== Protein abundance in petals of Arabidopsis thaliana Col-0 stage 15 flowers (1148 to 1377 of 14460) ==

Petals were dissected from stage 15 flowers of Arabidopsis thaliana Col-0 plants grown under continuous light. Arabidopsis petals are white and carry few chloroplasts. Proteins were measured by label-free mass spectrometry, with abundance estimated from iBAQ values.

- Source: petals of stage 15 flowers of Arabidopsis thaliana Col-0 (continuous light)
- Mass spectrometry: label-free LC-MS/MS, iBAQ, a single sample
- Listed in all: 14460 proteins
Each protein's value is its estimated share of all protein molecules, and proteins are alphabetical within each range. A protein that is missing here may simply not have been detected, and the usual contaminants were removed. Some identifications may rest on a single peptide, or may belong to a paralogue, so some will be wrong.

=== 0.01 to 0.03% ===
- ABCE2 – ABC transporter E family member 2
- ABCF1 – ABC transporter F family member 1
- ACLB-1 – ATP-citrate synthase beta chain protein 1
- ACR12 – ACT domain-containing protein ACR12
- AIP1-2 – Actin-interacting protein 1-2
- ALATS – Alanine--tRNA ligase
- ALDH2B4 – Aldehyde dehydrogenase family 2 member B4, mitochondrial
- ALY2 – THO complex subunit 4B
- APP1 – Aminopeptidase P1
- APT1 – Adenine phosphoribosyltransferase 1, chloroplastic
- ARPN – Basic blue protein
- At1g01800 – NAD(P)-binding Rossmann-fold superfamily protein
- At1g18070 – T10F20.8 protein
- At1g18720 – At1g18720/F6A14_17
- At1g21440 – At1g21440
- At1g22410 – Phospho-2-dehydro-3-deoxyheptonate aldolase
- At1g26850 – Probable methyltransferase PMT2
- At1g35537 – Defensin-like protein 32
- At1g49740 – (thale cress) hypothetical protein
- At1g55265 – Uncharacterized protein
- At1g56190 – Phosphoglycerate kinase 2, chloroplastic
- At1g65270 – ER membrane protein complex subunit 10
- At1g69460 – Transmembrane emp24 domain-containing protein p24delta10
- At1g72550 – Phenylalanine--tRNA ligase beta subunit, cytoplasmic
- At2g02050 – NADH dehydrogenase [ubiquinone] 1 beta subcomplex subunit 7
- At2g04115 – S-protein homolog
- At2g16760 – Calcium-dependent phosphotriesterase superfamily protein
- At2g26230 – Uricase
- At2g28680 – Cupin type-1 domain-containing protein
- At2g33220 – NADH dehydrogenase [ubiquinone] 1 alpha subcomplex subunit 13-B
- At2g45300 – 3-phosphoshikimate 1-carboxyvinyltransferase, chloroplastic
- At3g01130 – ATP synthase E chain
- At3g05900 – Uncharacterized protein
- At3g07470 – DUF538 family protein
- At3g13560 – Glucan endo-1,3-beta-glucosidase 4
- At3g13860 – Chaperonin CPN60-like 2, mitochondrial
- At3g15260 – Probable protein phosphatase 2C 39
- At3g18410 – NADH dehydrogenase [ubiquinone] 1 beta subcomplex subunit 10-B
- At3g20790 – NAD(P)-binding Rossmann-fold superfamily protein
- At3g26720 – Alpha-mannosidase At3g26720
- At3g49470 – Nascent polypeptide-associated complex subunit alpha-like protein 2
- At3g55430 – glucan endo-1,3-beta-D-glucosidase
- At3g56460 – Enoyl reductase (ER) domain-containing protein
- At3g61260 – Uncharacterized protein At3g61260
- At4g13200 – Uncharacterized protein At4g13200, chloroplastic
- At4g13360 – 3-hydroxyisobutyryl-CoA hydrolase-like protein 3, mitochondrial
- At4g13780 – Methionine--tRNA ligase, cytoplasmic
- At4g15620 – CASP-like protein 1E2
- At4g16380 – Heavy metal transport/detoxification superfamily protein
- AT4G17100
- At4g18030 – Probable methyltransferase PMT14
- At4g22670 – FAM10 family protein At4g22670
- At4g29120 – Probable 3-hydroxyisobutyrate dehydrogenase-like 1, mitochondrial
- At4g29480 – (thale cress) hypothetical protein
- At4g30220 – Probable small nuclear ribonucleoprotein F
- At4g34215 – Probable carbohydrate esterase At4g34215
- At4g39150 – AT4g39150/T22F8_50
- At5g04885 – Uncharacterized protein At5g04885
- At5g06290 – 2-Cys peroxiredoxin BAS1-like, chloroplastic
- At5g07520 – Pollen coat oleosin-glycine rich protein
- At5g08100 – Isoaspartyl peptidase/L-asparaginase 1
- At5g10920 – Argininosuccinate lyase, chloroplastic
- At5g11560 – ER membrane protein complex subunit 1
- At5g11810 – Uncharacterized protein
- At5g12110 – Elongation factor 1-beta 1
- At5g13140 – Pollen Ole e 1 allergen and extensin family protein
- At5g14910 – AT5g14910/F2G14_30
- AT5G15140
- AT5G16660
- At5g19140 – (thale cress) hypothetical protein
- At5g21105 – L-ascorbate oxidase
- At5g24165 – (thale cress) hypothetical protein
- At5g24490 – 30S ribosomal protein
- At5g26710 – Glutamate--tRNA ligase, cytoplasmic
- At5g41050 – (thale cress) hypothetical protein
- At5g44320 – Eukaryotic translation initiation factor 3 subunit D
- At5g51950 – Uncharacterized protein At5g51950
- AT5G54760
- AT5G63620
- At5g63680 – Pyruvate kinase
- AT5G65760
- atpE – ATP synthase epsilon chain, chloroplastic
- ATTI3 – Defensin-like protein 194
- BCA4 – Beta carbonic anhydrase 4
- BCCP2 – Biotin carboxyl carrier protein of acetyl-CoA carboxylase 2, chloroplastic
- BETAB-AD – Beta-adaptin-like protein B
- BFRUCT3 – Acid beta-fructofuranosidase 3, vacuolar
- BGAL10 – Beta-galactosidase 10
- BGAL6 – Beta-galactosidase 6
- BPA1 – Binding partner of ACD11 1
- BXL7 – Probable beta-D-xylosidase 7
- C/VIF1 – Cell wall / vacuolar inhibitor of fructosidase 1
- CAD4 – Cinnamyl alcohol dehydrogenase 4
- CHLM – Magnesium protoporphyrin IX methyltransferase, chloroplastic
- CLH1 – Chlorophyllase-1
- COR15B – Protein COLD-REGULATED 15B, chloroplastic
- CPK3 – Calcium-dependent protein kinase 3
- CPRD49 – GDSL esterase/lipase CPRD49
- CRWN1 – Protein CROWDED NUCLEI 1
- CSE – Caffeoylshikimate esterase
- CWINV2 – Beta-fructofuranosidase, insoluble isoenzyme CWINV2
- CYS6 – Cysteine proteinase inhibitor 6
- DAPF – Diaminopimelate epimerase, chloroplastic
- DBP – Remorin
- DCP5 – Protein decapping 5
- DDI1 – Protein DNA-DAMAGE INDUCIBLE 1
- DHAD – Dihydroxy-acid dehydratase, chloroplastic
- DHAR2 – Glutathione S-transferase DHAR2
- DIR1 – Putative lipid-transfer protein DIR1
- DJ1B – Protein DJ-1 homolog B
- DPE2 – 4-alpha-glucanotransferase DPE2
- DRP1C – Phragmoplastin DRP1C
- DRP2B – Dynamin-2B
- EMB2360 – Glutathione reductase, chloroplastic
- ERDJ3B – DnaJ protein ERDJ3B
- FAB2 – Stearoyl-[acyl-carrier-protein] 9-desaturase 7, chloroplastic
- FAP1 – Fatty-acid-binding protein 1
- FER4 – Ferritin-4, chloroplastic
- FIB1 – rRNA 2'-O-methyltransferase fibrillarin 1
- GAPCP1 – Glyceraldehyde-3-phosphate dehydrogenase GAPCP1, chloroplastic
- GDH1 – Glutamate dehydrogenase 1
- GGP1 – Gamma-glutamyl peptidase 1
- GLB1 – Nitrogen regulatory protein P-II homolog
- GRF9 – 14-3-3-like protein GF14 mu
- GSTF10 – Glutathione S-transferase F10
- GSTU13 – Glutathione S-transferase U13
- GSTU5 – Glutathione S-transferase U5
- HEME2 – Uroporphyrinogen decarboxylase 2, chloroplastic
- HEXO1 – Beta-hexosaminidase 1
- HEXO3 – Beta-hexosaminidase 3
- HIPP25 – Heavy metal-associated isoprenylated plant protein 25
- HIR2 – Hypersensitive-induced response protein 2
- HON4
- HOP2 – Hsp70-Hsp90 organizing protein 2
- HP30-2 – Chloroplastic import inner membrane translocase subunit HP30-2
- HSK – Homoserine kinase
- IIL1 – 3-isopropylmalate dehydratase large subunit, chloroplastic
- IMPA2 – Importin subunit alpha-2
- ISS1 – Aromatic aminotransferase ISS1
- JMJ30 – Lysine-specific demethylase JMJ30
- LKR/SDH – Alpha-aminoadipic semialdehyde synthase
- LOX6 – Lipoxygenase 6, chloroplastic
- LSM2 – Sm-like protein LSM2
- LSM3B – Sm-like protein LSM3B
- MGL – Methionine gamma-lyase
- MPC1 – Mitochondrial pyruvate carrier 1
- MT-CYB – Cytochrome b
- NLP3 – Omega-amidase, chloroplastic
- NQR
- NSF – Vesicle-fusing ATPase
- NUDT3 – Nudix hydrolase 3
- OOP – Organellar oligopeptidase A, chloroplastic/mitochondrial
- OST1B – Dolichyl-diphosphooligosaccharide--protein glycosyltransferase subunit 1B
- OST3B – Probable dolichyl-diphosphooligosaccharide--protein glycosyltransferase subunit 3B
- P4H4 – Probable prolyl 4-hydroxylase 4
- P5CSB – Delta-1-pyrroline-5-carboxylate synthase B
- PAA1 – Proteasome subunit alpha type-6-A
- PAB4 – Polyadenylate-binding protein 4
- PAB8 – Polyadenylate-binding protein 8
- PAE12 – Pectin acetylesterase 12
- PAE3 – Pectin acetylesterase 3
- PAI1 – N-(5'-phosphoribosyl)anthranilate isomerase 1, chloroplastic
- PAP3 – Probable plastid-lipid-associated protein 3, chloroplastic
- PATL2 – Patellin-2
- PATL3 – Patellin-3
- PCBER1 – Phenylcoumaran benzylic ether reductase 1
- PDC2 – Pyruvate decarboxylase 2
- PDIL1-2 – Protein disulfide isomerase-like 1-2
- PDIL5-2 – Protein disulfide-isomerase 5-2
- PER21 – Peroxidase 21
- PEX11E – Peroxisomal membrane protein 11E
- PGDH2 – D-3-phosphoglycerate dehydrogenase 2, chloroplastic
- PGIP1 – Polygalacturonase inhibitor 1
- PHS1 – Alpha-glucan phosphorylase 1
- PHS2 – Alpha-glucan phosphorylase 2, cytosolic
- PME5 – Pectinesterase 5
- PP2AA1 – Serine/threonine-protein phosphatase 2A 65 kDa regulatory subunit A alpha isoform
- PREP1 – Presequence protease 1, chloroplastic/mitochondrial
- PRP4 – Proline-rich protein 4
- PSAK – Photosystem I reaction center subunit psaK, chloroplastic
- PSB27-1 – Photosystem II repair protein PSB27-H1, chloroplastic
- PSB28 – Photosystem II reaction center PSB28 protein, chloroplastic
- PVA12 – Vesicle-associated protein 1-2
- PYR1 – Abscisic acid receptor PYR1
- PYR4 – Dihydroorotase, mitochondrial
- RABF1 – Ras-related protein RABF1
- RANBP1B – Ran-binding protein 1 homolog b
- RANGAP1 – RAN GTPase-activating protein 1
- RCE1 – NEDD8-conjugating enzyme Ubc12
- RD19C – Probable cysteine protease RD19C
- RH11 – DEAD-box ATP-dependent RNA helicase 11
- RH38 – DEAD-box ATP-dependent RNA helicase 38
- RICE1 – Protein RISC-INTERACTING CLEARING 3'-5' EXORIBONUCLEASE 1
- RPL1 – Large ribosomal subunit protein uL1c
- RPL12C – Large ribosomal subunit protein bL12cx
- RPL13D – Large ribosomal subunit protein eL13x
- RPL24B – Large ribosomal subunit protein eL24y
- RPL34A – Large ribosomal subunit protein eL34z
- RPL35AB – Large ribosomal subunit protein eL33z
- RPL35B – Large ribosomal subunit protein uL29y
- RPL6 – Large ribosomal subunit protein uL6c
- RPT5A – 26S proteasome regulatory subunit 6A homolog A
- SBP1 – Selenium-binding protein 1
- SBT1.6 – Subtilisin-like protease SBT1.6
- SDH – Sorbitol dehydrogenase
- SEC13A – Protein transport protein SEC13 homolog A
- SEC24A – Protein transport protein SEC24 A
- SEC31B – Protein transport protein SEC31 homolog B
- SPH15 – S-protein homolog 15
- SSL12 – Protein STRICTOSIDINE SYNTHASE-LIKE 12
- SSU1 – 3-isopropylmalate dehydratase small subunit 1
- STR18 – Thiosulfate sulfurtransferase 18
- STR4 – Rhodanese-like domain-containing protein 4, chloroplastic
- TIC110 – Protein TIC110, chloroplastic
- TIF3H1 – Eukaryotic translation initiation factor 3 subunit H
- TMN1 – Transmembrane 9 superfamily member 1
- TMN3 – Transmembrane 9 superfamily member 3
- TOC75-3 – Protein TOC75-3, chloroplastic
- TRX2 – Thioredoxin H2
- UBC13 – Ubiquitin-conjugating enzyme E2 13
- UBP13 – Ubiquitin C-terminal hydrolase 13
- UCH3 – Ubiquitin carboxyl-terminal hydrolase 3
- UNE15
- VHA-B2 – V-type proton ATPase subunit B2
- VLN3 – Villin-3
- VPS33 – Vacuolar protein-sorting-associated protein 33 homolog
- VSR4 – Vacuolar-sorting receptor 4
- WIN1 – Acetylornithine aminotransferase, chloroplastic/mitochondrial
- YAB2 – Putative axial regulator YABBY 2
- YKT61 – VAMP-like protein YKT61